Metabolites in leaves of Galium mollugo (hedge bedstraw) from a grassland biodiversity experiment

Hedge bedstraw is a forb of the madder family (Rubiaceae). Its leaves were sampled at peak biomass from plots of the Jena Experiment, a German grassland biodiversity experiment with plots of 1 to 60 sown species. Frozen leaves were freeze-dried, extracted in aqueous methanol and profiled by untargeted reversed-phase LC-MS in positive mode. Plants from plots of different species richness are considered together.

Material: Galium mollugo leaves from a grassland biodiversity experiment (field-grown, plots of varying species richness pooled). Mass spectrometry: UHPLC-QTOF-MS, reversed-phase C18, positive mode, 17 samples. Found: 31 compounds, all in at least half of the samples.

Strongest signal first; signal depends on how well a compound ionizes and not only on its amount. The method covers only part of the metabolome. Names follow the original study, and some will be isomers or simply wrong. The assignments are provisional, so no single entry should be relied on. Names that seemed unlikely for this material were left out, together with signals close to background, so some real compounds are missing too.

rank	molecule	detected in
1	4,5-Dicaffeoylquinic acid	17/17
2	Quinic acid	17/17
3	Chrysoeriol	17/17
4	LPC 16:0	17/17
5	Glutamic acid	17/17
6	LPE 18:2	17/17
7	LPC 18:3	17/17
8	Tyrosine	17/17
9	Quercitrin	17/17
10	LPE 18:3	17/17
11	Quercetin 3-O-malonylglucoside	17/17
12	Asperuloside	17/17
13	Aspartic acid	17/17
14	LPE 16:0	17/17
15	Adenine	17/17
16	Glutamine	17/17
17	Vanillin	17/17
18	13-HOTrE	17/17
19	Ferulic acid	17/17
20	Coumaric acid	16/17
21	1-O-Sinapoylglucose	17/17
22	3-O-Feruloylquinic acid	17/17
23	Pantothenic acid	17/17
24	Sinapoyl glucoside	17/17
25	Roseoside	16/17
26	Luteolin 7-glucoside	15/17
27	MGMG 18:2	13/17
28	LPE 18:1	16/17
29	gamma-Glu-Val	17/17
30	Ile-Pro	13/17
31	Ser-Ile	13/17

4,5-Dicaffeoylquinic acid and quinic acid lead the annotated compounds, followed by the flavone chrysoeriol; quercetin glycosides are also annotated. Asperuloside, an iridoid glycoside characteristic of the Rubiaceae, is also annotated. Names are putative in silico assignments.